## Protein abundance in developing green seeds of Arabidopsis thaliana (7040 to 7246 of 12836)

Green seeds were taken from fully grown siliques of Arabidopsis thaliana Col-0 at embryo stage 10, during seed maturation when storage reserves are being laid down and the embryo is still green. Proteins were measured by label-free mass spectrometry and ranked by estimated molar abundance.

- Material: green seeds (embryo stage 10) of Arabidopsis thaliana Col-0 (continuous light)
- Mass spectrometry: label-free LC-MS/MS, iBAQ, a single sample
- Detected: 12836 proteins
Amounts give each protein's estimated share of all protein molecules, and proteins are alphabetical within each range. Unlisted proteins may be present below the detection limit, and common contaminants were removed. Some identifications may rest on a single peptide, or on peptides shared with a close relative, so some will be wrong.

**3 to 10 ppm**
gene,protein
ACS12,Probable aminotransferase ACS12
APC5,Anaphase-promoting complex subunit 5
ARF2,Auxin response factor 2
AS1,Transcription factor AS1
ASK1,Shaggy-related protein kinase alpha
At1g01930,Uncharacterized protein At1g01930
At1g04000,F21M11.6 protein
At1g04780,(thale cress) hypothetical protein
At1g08170,Histone H2B.2
At1g09510,At1g09510
At1g11240,Ribosomal RNA-processing protein 17
At1g11320,GDSL esterase/lipase
At1g14340,(thale cress) hypothetical protein
At1g14345,NAD(P)-linked oxidoreductase superfamily protein
At1g15370,Coatomer subunit zeta
At1g16810,(thale cress) hypothetical protein
AT1G25260,
At1g43900,Probable protein phosphatase 2C 11
At1g48170,Proteasome assembly chaperone
At1g56630,Fungal lipase-type domain-containing protein
At1g58060,"DExH-box ATP-dependent RNA helicase DExH7, chloroplastic"
At1g59600,ZCW7
At1g64385,At1g64385
At1g64680,At1g64680
At1g65295,Ubiquitin carboxyl-terminal hydrolase
AT1G65540,
At1g71240,"Chromosome-partitioning protein, putative (DUF639)"
At1g73930,AT1G73930 protein
At2g19490,"DNA repair protein recA homolog 3, mitochondrial"
At2g20390,Cytochrome oxidase complex assembly protein
At2g27090,At2g27090
At2g28720,Histone H2B.3
At2g30700,GPI-anchored protein
At2g30710,Expressed protein
At2g41900,Zinc finger CCCH domain-containing protein 30
At2g42770,Expressed protein
At2g47020,"Peptide chain release factor 1, mitochondrial"
At3g04560,F7O18.3 protein
At3g04650,AT3g04650/F7O18_13
At3g04950,SEC-C motif protein
At3g10030,UMP kinase
AT3G10630,Glycosyltransferase
At3g11320,Probable sugar phosphate/phosphate translocator At3g11320
At3g12370,Large ribosomal subunit protein uL10c
At3g13160,Small ribosomal subunit protein mS79 (rPPR3b)
At3g15160,AP-5 complex subunit zeta-1
At3g19508,LYR motif-containing protein At3g19508
At3g19870,AP-5 complex subunit beta-like protein
At3g21100,RNA-binding (RRM/RBD/RNP motifs) family protein
At3g21540,Putative WD-repeat protein
At3g23310,non-specific serine/threonine protein kinase
At3g27700,Zinc finger CCCH domain-containing protein 41
At3g46100,"Histidine--tRNA ligase, chloroplastic/mitochondrial"
AT3G48050,
AT3G49880,
At3g50400,GDSL esterase/lipase At3g50400
At3g51950,Zinc finger CCCH domain-containing protein 46
At3g54390,Sequence-specific DNA binding transcription factor
AT3G56010,
At3g56880,(thale cress) hypothetical protein
At3g61080,"Protein-ribulosamine 3-kinase, chloroplastic"
At4g04940,Transducin family protein / WD-40 repeat family protein
At4g05090,"Putative 3'(2'),5'-bisphosphate nucleotidase, mitochondrial"
At4g17483,Uncharacterized protein At4g17483
At4g17940,Uncharacterized protein AT4g17940
At4g21570,Organic solute transporter ostalpha protein (DUF300)
At4g24810,Uncharacterized protein At4g24810
At4g25290,DNA photolyase
At4g27250,NAD(P)-binding Rossmann-fold superfamily protein
At4g27350,"Membrane lipoprotein lipid attachment site-like protein, putative (DUF1223)"
At4g27390,Uncharacterized protein AT4g27390
At4g35930,F-box protein At4g35930
At4g39110,Probable receptor-like protein kinase At4g39110
At5g08420,KRR1 small subunit processome component
At5g10620,Putative RNA methyltransferase At5g10620
At5g11970,"ABC family ABC transporter, putative (DUF3511)"
At5g13970,U5 small nuclear ribonucleoprotein TSSC4
At5g14550,(thale cress) hypothetical protein
At5g16930,AAA+ ATPase domain-containing protein
At5g18840,Sugar transporter ERD6-like 16
At5g19900,PRLI-interacting factor A
At5g22320,Leucine-rich repeat (LRR) family protein
AT5G37530,
At5g41770,"Crooked neck protein, putative / cell cycle protein"
At5g42250,Alcohol dehydrogenase-like 7
At5g43745,Putative ion channel POLLUX-like 2
At5g44973,Defensin-like protein 285
At5g49220,(thale cress) hypothetical protein
AT5G50340,
At5g54855,AT1g27100/T7N9_16
At5g57170,L-dopachrome isomerase
At5g60030,Uncharacterized protein
At5g60840,Uncharacterized protein
At5g65490,Protein ecdysoneless homolog
AVPL2,Pyrophosphate-energized membrane proton pump 3
AVT6A,Amino acid transporter AVT6A
AXY9,Protein ALTERED XYLOGLUCAN 9
BEH3,BES1/BZR1 homolog protein 3
BIOF,8-amino-7-oxononanoate synthase
BPC2,Protein BASIC PENTACYSTEINE2
BZIP18,bZIP transcription factor 18
CAMTA2,Calmodulin-binding transcription activator 2
CAT9,"Cationic amino acid transporter 9, chloroplastic"
CAX4,Vacuolar cation/proton exchanger 4
CESA2,Cellulose synthase A catalytic subunit 2 [UDP-forming]
ChiC,Class V chitinase
COB,Protein COBRA
CP1,Calcium-binding protein CP1
CPL4,RNA polymerase II C-terminal domain phosphatase-like 4
CRK4,CDPK-related kinase 4
CSLD5,Cellulose synthase-like protein D5
CSTF77,Cleavage stimulation factor subunit 77
CYP72A9,
CYP72C1,Cytochrome P450 72C1
CYSTM8,Protein CYSTEINE-RICH TRANSMEMBRANE MODULE 8
DGK3,Diacylglycerol kinase 3
DHS,Deoxyhypusine synthase
DPMS1,Dolichol-phosphate mannosyltransferase subunit 1
FMOGS-OX4,Flavin-containing monooxygenase FMO GS-OX4
FTA,Protein farnesyltransferase/geranylgeranyltransferase type-1 subunit alpha
FUS3,B3 domain-containing transcription factor FUS3
FUT1,Galactoside 2-alpha-L-fucosyltransferase
GBF4,G-box-binding factor 4
GGT3,Glutathione hydrolase 3
GIF3,GRF1-interacting factor 3
GTE3,"Transcription factor GTE3, chloroplastic"
HDG2,Homeobox-leucine zipper protein HDG2
HOP3,Hsp70-Hsp90 organizing protein 3
HXK3,Hexokinase-3
HYH,Transcription factor HY5-like
ICME,Isoprenylcysteine alpha-carbonyl methylesterase ICME
IQM3,IQ domain-containing protein IQM3
IRK,Probable LRR receptor-like serine/threonine-protein kinase IRK
JMJ24,E3 ubiquitin-protein ligase JMJ24
KAPP,Protein phosphatase 2C 70
KCS4,3-ketoacyl-CoA synthase 4
LBD30,LOB domain-containing protein 30
LCAT4,Lecithin-cholesterol acyltransferase-like 4
LIGB,Extradiol ring-cleavage dioxygenase
MAN2,"Mannan endo-1,4-beta-mannosidase 2"
MAN5,"Mannan endo-1,4-beta-mannosidase 5"
MAP70.4,Microtubule-associated protein 70-4
MAPDA,N6-mAMP deaminase
MCM3,DNA replication licensing factor MCM3
MED17,Mediator of RNA polymerase II transcription subunit 17
MED18,Mediator of RNA polymerase II transcription subunit 18
MED19A,Mediator of RNA polymerase II transcription subunit 19a
MED28,Mediator of RNA polymerase II transcription subunit 28
MED33A,Mediator of RNA polymerase II transcription subunit 33A
MES14,"Putative methylesterase 14, chloroplastic"
MGD1,"Monogalactosyldiacylglycerol synthase 1, chloroplastic"
NAGS1,"Probable amino-acid acetyltransferase NAGS1, chloroplastic"
NAT3,Nucleobase-ascorbate transporter 3
NMAT2,"Nuclear intron maturase 2, mitochondrial"
NPF2.10,Protein NRT1/ PTR FAMILY 2.10
NPF2.12,Protein NRT1/ PTR FAMILY 2.12
NPF5.11,Protein NRT1/ PTR FAMILY 5.11
NRPA2,DNA-directed RNA polymerase I subunit 2
NUG2,Nuclear/nucleolar GTPase 2
OFUT36,O-fucosyltransferase 36
PAO3,Polyamine oxidase 3
PAP11,"Probable plastid-lipid-associated protein 11, chloroplastic"
PAP25,Purple acid phosphatase 25
PCMP-E16,Pentatricopeptide repeat-containing protein At5g39350
PER53,Peroxidase 53
PFK1,ATP-dependent 6-phosphofructokinase 1
PGM48,"Plastoglobule-localized metallopeptidase 48, chloroplastic"
PHL7,Myb family transcription factor PHL7
PHYE,Phytochrome E
PLM,Protein PHLOEM UNLOADING MODULATOR
PPAN,Peter Pan-like protein
PTAC5,"Protein disulfide isomerase pTAC5, chloroplastic"
PUB9,U-box domain-containing protein 9
PVA43,Vesicle-associated protein 4-3
REIL1,Cytoplasmic 60S subunit biogenesis factor REI1 homolog 1
RH27,DEAD-box ATP-dependent RNA helicase 27
RP2,"Pyruvate, phosphate dikinase regulatory protein 2"
RPL13AC,Large ribosomal subunit protein uL13x
RPS10A,Small ribosomal subunit protein eS10z
RS40,Serine/arginine-rich splicing factor RS40
RTNLB11,Reticulon-like protein B11
SAC8,Phosphoinositide phosphatase SAC8
SDH7A,"Succinate dehydrogenase subunit 7A, mitochondrial"
SKI2,DExH-box ATP-dependent RNA helicase DExH11
SKIP11,F-box/kelch-repeat protein SKIP11
SKL1,"Probable inactive shikimate kinase like 1, chloroplastic"
SLT1,
SMO1-1,Methylsterol monooxygenase 1-1
SP1,E3 ubiquitin-protein ligase SP1
SUF4,Protein SUPPRESSOR OF FRI 4
SYP81,Syntaxin-81
TATC,"Sec-independent protein translocase protein TATC, chloroplastic"
TIM14-1,Mitochondrial import inner membrane translocase subunit TIM14-1
TK1B,Thymidine kinase b
TKPR1,Tetraketide alpha-pyrone reductase 1
TOC120,"Translocase of chloroplast 120, chloroplastic"
TRN2,Protein TORNADO 2
TSC10A,3-dehydrosphinganine reductase TSC10A
UBC34,Ubiquitin-conjugating enzyme E2 34
UGT71C3,UDP-glycosyltransferase 71C3
UGT84B1,UDP-glycosyltransferase 84B1
UGT89A2,UDP-glycosyltransferase 89A2
VPS37-1,Vacuolar protein-sorting-associated protein 37 homolog 1
WAVH2,Probable E3 ubiquitin-protein ligase WAVH2
WSD7,Wax ester synthase/diacylglycerol acyltransferase 7
ZFN1,Zinc finger CCCH domain-containing protein 33
ZOP1,Zinc finger protein ZOP1